Title: Wax ester composition of wild-type and bleached Euglena gracilis across culture age and hypoxia time

Euglena gracilis ferments its paramylon reserve to wax esters when oxygen is limited. Wild-type Z strain cells and the streptomycin-bleached SM-ZK strain, which has lost functional chloroplasts, were grown for 2 days (early-log) or 4 days (late-log). Hypoxia was then induced by stopping culture agitation, and cells were sampled after 0, 4 and 24 hours. The lipophilic fraction was profiled by gas chromatography-mass spectrometry, and wax esters are named by the total carbon number of their acid and alcohol chains.

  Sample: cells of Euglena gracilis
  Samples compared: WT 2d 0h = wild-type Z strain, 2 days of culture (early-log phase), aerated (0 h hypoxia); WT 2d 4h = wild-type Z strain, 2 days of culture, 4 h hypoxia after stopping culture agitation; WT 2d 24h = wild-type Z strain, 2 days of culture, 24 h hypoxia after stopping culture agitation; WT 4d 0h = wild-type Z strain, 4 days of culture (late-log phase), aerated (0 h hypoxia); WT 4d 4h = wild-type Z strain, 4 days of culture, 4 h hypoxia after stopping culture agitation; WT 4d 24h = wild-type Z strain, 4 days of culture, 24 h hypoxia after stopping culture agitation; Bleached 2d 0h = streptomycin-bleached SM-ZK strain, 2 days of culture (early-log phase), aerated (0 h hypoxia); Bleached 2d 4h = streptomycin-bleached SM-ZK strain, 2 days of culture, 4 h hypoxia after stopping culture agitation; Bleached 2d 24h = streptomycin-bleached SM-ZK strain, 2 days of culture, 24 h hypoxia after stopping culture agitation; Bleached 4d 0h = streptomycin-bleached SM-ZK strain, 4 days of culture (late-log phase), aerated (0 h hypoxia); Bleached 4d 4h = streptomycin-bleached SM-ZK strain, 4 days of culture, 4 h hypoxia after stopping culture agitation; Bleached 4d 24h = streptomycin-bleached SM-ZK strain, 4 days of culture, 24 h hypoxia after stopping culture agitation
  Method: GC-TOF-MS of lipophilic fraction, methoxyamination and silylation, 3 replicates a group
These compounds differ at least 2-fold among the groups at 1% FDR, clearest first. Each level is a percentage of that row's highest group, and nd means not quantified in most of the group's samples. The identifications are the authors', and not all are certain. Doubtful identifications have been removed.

molecule,WT 2d 0h,WT 2d 4h,WT 2d 24h,WT 4d 0h,WT 4d 4h,WT 4d 24h,Bleached 2d 0h,Bleached 2d 4h,Bleached 2d 24h,Bleached 4d 0h,Bleached 4d 4h,Bleached 4d 24h
WE 33:0,20,4,1,62,2,2,11,3,<1,100,3,<1
WE 34:0,10,7,2,100,3,2,7,7,<1,72,3,<1
WE 25:0,10,71,75,69,53,81,11,76,100,69,47,69
WE 32:0,100,45,42,96,24,31,49,22,13,71,9,15
WE 29:0,39,59,86,61,98,100,38,40,48,33,97,96
WE 27:0,29,88,93,28,77,98,42,95,97,38,82,100
WE 30:0,100,46,44,31,40,42,65,39,24,45,35,30
WE 31:0,35,41,64,81,64,89,27,21,26,100,55,63
WE 24:0,14,47,37,24,25,46,39,100,84,22,25,38
WE 26:0,47,63,57,38,51,59,81,100,88,44,55,66

The odd-chain species WE 25:0, 27:0 and 29:0 reach their highest values in hypoxic cultures, while WE 33:0 and 34:0 peak in aerated 4-day cultures and WE 30:0 and 32:0 in aerated 2-day wild-type cells. Levels are relative within each sample, and total wax ester rises strongly under hypoxia, so a lower relative level need not mean a lower absolute amount.